== Taurocholic acid 3-sulfate ==

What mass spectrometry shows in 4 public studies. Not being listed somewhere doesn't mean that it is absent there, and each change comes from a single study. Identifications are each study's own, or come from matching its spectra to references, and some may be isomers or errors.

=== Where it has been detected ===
blood serum (Homo sapiens): 1 study
feces (Mus musculus): 1 study
ileal contents (Rattus norvegicus): 1 study

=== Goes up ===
feces of mice; NAFLD-inducing high-fat diet vs normal diet: 7.4× (n=6)

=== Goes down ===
serum of Sprague-Dawley rats; podophyllotoxin (20 mg/kg/day) vs control: 23× (n=7)